## Argininosuccinic acid

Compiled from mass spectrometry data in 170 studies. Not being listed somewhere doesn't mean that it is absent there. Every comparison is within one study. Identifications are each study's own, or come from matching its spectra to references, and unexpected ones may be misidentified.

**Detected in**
liver (Mus musculus) [13 studies]
blood serum (Mus musculus) [8 studies]
brain (Mus musculus) [5 studies]
blood plasma (Homo sapiens) [4 studies]
urine (Homo sapiens) [4 studies]
blood serum (Homo sapiens) [4 studies]
feces (Homo sapiens) [3 studies]
blood plasma (Mus musculus) [3 studies]
kidney (Mus musculus) [3 studies]
bone marrow-derived macrophages (Mus musculus) [3 studies]
cultured cells (Staphylococcus aureus) [3 studies]
head (Drosophila melanogaster) [2 studies]
cultured cells (Escherichia coli) [2 studies]
MDA-MB-231 cells (Homo sapiens) [2 studies]
blood (Homo sapiens) [2 studies]
red blood cells (Homo sapiens) [2 studies]
THP-1 cells (Homo sapiens) [2 studies]
cultured cells (Komagataella phaffii) [2 studies]
promastigotes (Leishmania donovani) [2 studies]
heart (Mus musculus) [2 studies]
hippocampus (Mus musculus) [2 studies]
gastrocnemius muscle (Mus musculus) [2 studies]
feces (Mus musculus) [2 studies]
cerebral cortex (Mus musculus) [2 studies]
quadriceps muscle (Mus musculus) [2 studies]
cultured cells (Saccharomyces cerevisiae) [2 studies]
cultured cells (Schizosaccharomyces pombe) [2 studies]
salivary gland (Aedes aegypti) [1 study]
leaf (Amaranthus hypochondriacus) [1 study]
whole body (Anopheles coluzzii with Plasmodium falciparum) [1 study]
liver (Aquarana catesbeiana) [1 study]
mycelium (Aspergillus fumigatus) [1 study]
cultured cells (Bacillus siamensis) [1 study]
whole larva (Bombyx mori) [1 study]
cultured cells (Candida albicans) [1 study]
cultured cells (Candida glabrata) [1 study]
cultured cells (Chaetoceros affinis) [1 study]
cultured cells (Chlamydomonas reinhardtii) [1 study]
cultured cells (Chlorella) [1 study]
cultured cells (Chlorella sp.) [1 study]
cultured cells (Corynebacterium glutamicum) [1 study]
hindgut (Cyprinus carpio) [1 study]
hindgut (Cyprinus carpio with Aeromonas hydrophila) [1 study]
mycelium (Cytospora chrysosperma) [1 study]
larva (Danio rerio) [1 study]
whole body (Drosophila melanogaster) [1 study]
hemolymph (Drosophila melanogaster) [1 study]
hepatopancreas (Eriocheir sinensis) [1 study]
cultured cells (Fistulifera pelliculosa) [1 study]
mycelium (Fusarium oxysporum) [1 study]
cecum (Gallus gallus) [1 study]
jejunal contents (Gallus gallus) [1 study]
liver (Gallus gallus) [1 study]
cultured cells (Gephyrocapsa oceanica) [1 study]
trophozoites (Giardia duodenalis) [1 study]
trophozoites (Giardia duodenalis with Giardia lamblia virus) [1 study]
SiHa cells (Homo sapiens) [1 study]
HEK293 cells (Homo sapiens) [1 study]
H1792 cells (Homo sapiens) [1 study]
colostrum (Homo sapiens) [1 study]
HK-2 cells (Homo sapiens) [1 study]
U2OS cells (Homo sapiens) [1 study]
A549 cells (Homo sapiens) [1 study]
stomach (Homo sapiens) [1 study]
colon (Homo sapiens) [1 study]
THLE-2 cells (Homo sapiens) [1 study]
monocytes (Homo sapiens) [1 study]
skin fibroblasts (Homo sapiens) [1 study]
pluripotent stem cells (Homo sapiens) [1 study]
definitive endoderm (Homo sapiens) [1 study]
nasal lavage fluid (Homo sapiens) [1 study]
Ramos cells (Homo sapiens) [1 study]
B cells (Homo sapiens with Human gammaherpesvirus 4) [1 study]
dried blood spot (Homo sapiens) [1 study]
PC-3M cells (Homo sapiens) [1 study]
ciPTEC cells (Homo sapiens) [1 study]
skin (Homo sapiens) [1 study]
HEK293T cells (Homo sapiens) [1 study]
patient-derived xenograft tumor (Homo sapiens with Mus musculus) [1 study]
meconium (Homo sapiens) [1 study]
SCC13 cells (Homo sapiens) [1 study]
MCF-7 cells (Homo sapiens) [1 study]
ciPTEC-14.4 cells (Homo sapiens) [1 study]
activated T cells (Homo sapiens) [1 study]
glioblastoma xenograft (Homo sapiens with Mus musculus) [1 study]
OVCAR-8 cells (Homo sapiens) [1 study]
786-O cells (Homo sapiens) [1 study]
pancreas (Homo sapiens) [1 study]
Panc 10.05 cells (Homo sapiens) [1 study]
ISE6 cells (Ixodes scapularis) [1 study]
ISE6 cells (Ixodes scapularis with Anaplasma phagocytophilum) [1 study]
ISE6 cells (Ixodes scapularis with Borrelia burgdorferi) [1 study]
ISE6 cells (Ixodes scapularis with Rickettsia buchneri) [1 study]
seed (Medicago truncatula) [1 study]
skin (Mus musculus) [1 study]
blood (Mus musculus) [1 study]
dorsal skin (Mus musculus) [1 study]
C2C12 cells (Mus musculus) [1 study]
bone marrow-derived dendritic cells (Mus musculus) [1 study]
femur (Mus musculus) [1 study]
MPC-5 cells (Mus musculus) [1 study]
tumor-associated macrophages (Mus musculus) [1 study]
frontal lobe (Mus musculus) [1 study]
colon (Mus musculus) [1 study]
lung (Mus musculus) [1 study]
proximal tubular epithelial cells (Mus musculus) [1 study]
J2 macrophages (Mus musculus) [1 study]
J2 macrophages (Mus musculus with Cowpox virus) [1 study]
stomach (Mus musculus) [1 study]
NIH-3T3 cells (Mus musculus) [1 study]
lens (Mus musculus) [1 study]
lens fiber cells (Mus musculus) [1 study]
epididymal white adipose tissue (Mus musculus) [1 study]
skeletal muscle (Mus musculus) [1 study]
visceral white adipose tissue (Mus musculus) [1 study]
embryonic stem cells (Mus musculus) [1 study]
prostate (Mus musculus) [1 study]
placenta (Mus musculus) [1 study]
fetal serum (Mus musculus) [1 study]
cecal contents (Mus musculus) [1 study]
embryonic fibroblasts (Mus musculus) [1 study]
peritoneal macrophages (Mus musculus) [1 study]
macrophages (Mus musculus) [1 study]
striatum (Mus musculus) [1 study]
cultured cells (Nostoc sp.) [1 study]
seed (Oryza sativa) [1 study]
mycelium (Penicillium italicum) [1 study]
cultured cells (Prochlorococcus marinus) [1 study]
cultured cells (Prymnesium polylepis) [1 study]
blood serum (Rattus norvegicus) [1 study]
kidney (Rattus norvegicus) [1 study]
INS-1 cells (Rattus norvegicus) [1 study]
cultured cells (Salmonella enterica) [1 study]
intestine (Seriola dumerili) [1 study]
blood serum (Sus scrofa) [1 study]
heart (Sus scrofa) [1 study]
cultured cells (Synechococcus sp.) [1 study]
seed (Vicia faba) [1 study]
supragingival dental plaque (microbial community with Homo sapiens) [1 study]

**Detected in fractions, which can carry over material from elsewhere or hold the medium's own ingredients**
jejunum, mucus (Camelus bactrianus) [1 study]
ileum, mucus (Camelus bactrianus) [1 study]
Ect1/E6E7 cells, culture medium (Homo sapiens with Gardnerella vaginalis) [1 study]
End1/E6E7 cells, culture medium (Homo sapiens with Gardnerella vaginalis) [1 study]
VK2/E6E7 cells, culture medium (Homo sapiens with Gardnerella vaginalis) [1 study]
red blood cells, erythrocytes (Homo sapiens) [1 study]
MSIE cells, culture medium (Mus musculus) [1 study]
seawater, dissolved fraction (microbial community) [1 study]

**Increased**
after maximal exercise vs at rest, endurance athletes [venous blood serum of healthy adult men]: 1.7-fold (n=11)
after maximal exercise vs at rest, natural bodybuilders [venous blood serum of healthy adult men]: 1.7-fold (n=9)
after maximal exercise vs at rest, sprinters [venous blood serum of healthy adult men]: 1.8-fold (n=8)
LPS (6 h) vs unstimulated [bone marrow-derived macrophages from male C57BL/6 mice, differentiated with L929-conditioned medium]: 2.2-fold (n=4)
IFN-γ priming vs none, both LPS-stimulated [bone marrow-derived macrophages from male C57BL/6 mice, differentiated with L929-conditioned medium]: 1.6-fold (n=4)
stroke ipsilateral vs sham, 1 day [brain tissue (cortex, hippocampus and thalamus) of male C57BL/6J mice]: 1.5-fold (n=6)
postnatal day 56 vs postnatal day 21, vehicle-treated [mid-brain segment including basal ganglia of C57BL/6 mice]: 1.9-fold (n=6)
Charles River (hyperparasitemia-susceptible) vs Jackson (resistant) vendor mice [cecal content of 7-week-old female C57BL/6 mice]: 2.3-fold (n=6)
left-sided tubular adenocarcinoma vs matched normal colon [left colon tissue from colorectal cancer patients]: 2.5-fold (n=10)
L-arginine-producing strain ATCC 21831 vs type strain ATCC 13032 [Corynebacterium glutamicum cells grown in CGXII medium to mid-exponential phase]: 33-fold (n=4)
nitrogen stress vs nutrient replete [cultured cells of the haptophyte Prymnesium (Chrysochromulina) polylepis CCMP1757]: 2.3-fold (n=3)
fumarate vs glucose as carbon source [Escherichia coli K-12 cells grown in shake flasks]: 6.4-fold (n=3)
succinate vs glucose as carbon source [Escherichia coli K-12 cells grown in shake flasks]: 3.7-fold (n=3)
micrococcin P1 plasmid pD4-19 vs plasmid-free [Staphylococcus aureus RN4220 cells grown 5 h in basic medium]: 3.4-fold (n=3)
sarafloxacin-resistant vs susceptible strain evolved from the same parent [Salmonella enterica serovar Typhimurium CICC21484 cells grown in LB to exponential phase]: 1.7-fold (n=6)
12 months vs 6 months, vaginally delivered non-allergic infants [feces of human infants at risk of allergy]: 1.6-fold (n=39)
Yulin Tong Bu formula vs no treatment, both in PCOS model mice [feces of female C57BL/6 mice]: 5.4-fold (n=6)
antibiotic treatment vs untreated [feces of female C57BL/6J mice]: 12-fold (n=8)
unilateral ureteral obstruction (14 days) vs sham, Insig1 flox/flox controls [left kidneys of male C57BL/6J mice]: 2.1-fold (n=5)
KMT9α siRNA knockdown vs control siRNA (72 h) [human PC-3M prostate cancer cells]: 1.6-fold (n=6)
M1 polarization with LPS ± IFN-γ (12 h) vs unpolarized [thioglycolate-elicited peritoneal macrophages of mice, adherence-purified in culture]: 2.9-fold (n=6)
M1 polarization with LPS ± IFN-γ (12 h) vs unpolarized, both after GABA [thioglycolate-elicited peritoneal macrophages of mice, adherence-purified in culture]: 2.3-fold (n=6)
45 vs 30 days after anthesis, grain cultivar QiDou No.2 [developing seeds of Vicia faba]: 35-fold (n=6)
45 vs 30 days after anthesis, vegetable cultivar TongCanXian No.7 [developing seeds of Vicia faba]: 160-fold (n=6)
vegetable cultivar TongCanXian No.7 vs grain cultivar QiDou No.2, both at 45 days after anthesis [developing seeds of Vicia faba]: 1.6-fold (n=6)
acute wound edge day 7 vs unwounded skin [skin biopsies from the lower leg of older human adults]: 2.1-fold (n=13)
chronic venous ulcer edge vs unwounded skin [skin biopsies from the lower leg of older human adults]: 2.7-fold (n=9)
high-protein low-oil substitution line vs Suinong14 [stems of Glycine max plants at 85 days]: 2.2-fold (n=6)

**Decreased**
10 mM lactic acid vs control medium (12 days) [human T cells expanded in culture from peripheral blood mononuclear cells after anti-CD3/CD28 activation]: 3.3-fold (n=4)
ASN2 deletion vs wild type [Candida glabrata cells cultured in DMEM for 3 h]: 2.5-fold (n=6)
15 ppt vs 1 ppt salinity, both with 100 µg/L norfloxacin [cells of the halotolerant microalga Chlorella sp. AMC-2 grown in synthetic aquaculture wastewater with 100 µg/L norfloxacin]: 5.6-fold (n=3)
stationary phase (1 d) vs exponential phase, on glucose [Escherichia coli K-12 cells grown in shake flasks]: 7.8-fold (n=3)
stationary phase (3 d) vs exponential phase, on glucose [Escherichia coli K-12 cells grown in shake flasks]: 4.1-fold (n=3)
adapted citZ mutant vs initial transformant, both carrying pD4-19 [Staphylococcus aureus RN4220 cells grown 5 h in basic medium]: 4.6-fold (n=3)
PCOS model (high-fat diet + DHEA) vs normal chow + vehicle [feces of female C57BL/6 mice]: 6.9-fold (n=6)
fumin mutant vs iso31 control [heads of mixed-sex adult Drosophila melanogaster on the iso31 background]: 1.6-fold (n=5)
ERRα knockout vs wild type [hearts of 15-week-old male FVB mice]: 1.5-fold (n=8)
ErbB2 knock-in plus ERRα knockout vs wild type [hearts of 15-week-old male FVB mice]: 1.9-fold (n=8)
ErbB2 knock-in plus ERRα knockout vs ErbB2 knock-in alone [hearts of 15-week-old male FVB mice]: 1.9-fold (n=8)
unilateral ischemia-reperfusion vs sham surgery (day 10) [kidney of adult male C57BL/6 mice]: 4-fold (n=4)
postnatal day 9 vs postnatal day 6 [lenses of wild-type C57BL/6J mice]: 1.6-fold (n=4)
6 months vs 0 months of storage at 2 °C, cultivar Yanlong [kernels of Chinese chestnut (Castanea mollissima) nuts stored at 2 °C]: 3.2-fold (n=3)
ISC1 strains vs Core Group strains [cultured Leishmania donovani promastigotes (stationary phase) cloned from clinical isolates]: 3.9-fold (n=4)
10 vs 7 days after flowering, cultivar 9311 [developing grains of field-grown Oryza sativa]: 1.6-fold (n=4)
14 vs 10 days after flowering, cultivar 9311 [developing grains of field-grown Oryza sativa]: 2.3-fold (n=4)
28 vs 14 days after flowering, cultivar 9311 [developing grains of field-grown Oryza sativa]: 23-fold (n=4)
14 vs 10 days after flowering, cultivar Nipponbare [developing grains of field-grown Oryza sativa]: 3-fold (n=4); this study has 6 more such comparisons
Giardiavirus-infected vs GLV-free WB trophozoites [Giardia duodenalis trophozoites]: 2.5-fold (n=3)

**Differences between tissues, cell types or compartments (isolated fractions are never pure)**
ileal vs duodenal Peyer's patches [Camelus bactrianus mucus]: 1300-fold higher (n=6)
jejunal vs duodenal Peyer's patches [Camelus bactrianus mucus]: 1500-fold higher (n=6)
liver vs dorsal skin, both after ethanol alone [Mus musculus]: 25-fold lower (n=3)